**PS 18:0_22:5**

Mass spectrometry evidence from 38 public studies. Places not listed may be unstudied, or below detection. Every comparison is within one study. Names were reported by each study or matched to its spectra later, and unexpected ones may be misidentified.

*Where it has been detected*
heart (Mus musculus)  3 studies
brain (Mus musculus)  2 studies
coelomic fluid (Azumapecten farreri)  1 study
lung (Canis lupus familiaris)  1 study
lung (Canis lupus familiaris with Toxocara canis)  1 study
CHO-K1 cells (Cricetulus griseus)  1 study
HCT116 cells (Homo sapiens)  1 study
iPSC-derived brain organoids (Homo sapiens)  1 study
colorectal tumor (Homo sapiens)  1 study
LIM1215 cells (Homo sapiens)  1 study
NCI-H460 cells (Homo sapiens)  1 study
HEC-1-B cells (Homo sapiens)  1 study
cortical organoids (Homo sapiens)  1 study
HepG2 cells (Homo sapiens)  1 study
OVCAR-8 cells (Homo sapiens)  1 study
786-O cells (Homo sapiens)  1 study
cerebral cortex (Homo sapiens)  1 study
PANC-1 cells (Homo sapiens)  1 study
SW1990 cells (Homo sapiens)  1 study
lung (Mus musculus)  1 study
striatum (Mus musculus)  1 study
liver (Mus musculus)  1 study
cancer-associated adipocytes (Mus musculus)  1 study
group 2 innate lymphoid cells (Mus musculus)  1 study
skin wound (Mus musculus)  1 study
skin (Mus musculus)  1 study
colon (Mus musculus)  1 study
C2C12 cells (Mus musculus)  1 study
hepatocytes (Mus musculus)  1 study
colorectal tumor (Mus musculus)  1 study
subcutaneous adipose tissue (Mus musculus)  1 study
kidney (Mus musculus)  1 study
bone marrow-derived megakaryocytes (Mus musculus)  1 study
cerebral cortex (Mus musculus)  1 study
macrophages (Mus musculus)  1 study
skeletal muscle satellite cells (Ovis aries)  1 study
cardiomyocytes (Rattus norvegicus)  1 study
liver (Sus scrofa)  1 study

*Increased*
Faecalibacterium prausnitzii plus Peptostreptococcus stomatis vs no bacterial intervention [colorectal tumours of AOM/DSS-treated female C57BL/6J mice]: 3.7× (n=3)
ischemia-reperfusion injury (45 days) vs uninjured, aged mice [kidneys of male C57BL/6J mice]: 1.6× (n=3)
high-fat diet vs normal diet, both with vehicle [abdominal subcutaneous adipose tissue of C57BL/6J mice]: 1.7× (n=6)

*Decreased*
pre-IBD (high-fat diet plus antibiotics) vs healthy control [colon tissue of mice]: 2× (n=6)
palmitate (0.25 mM, 24 h) vs untreated [human HepG2 hepatoma cells]: 1.7× (n=3)
high-fat diet vs normal control chow [kidneys of 8-month-old female C57BL/6J mice]: 1.7× (n=3)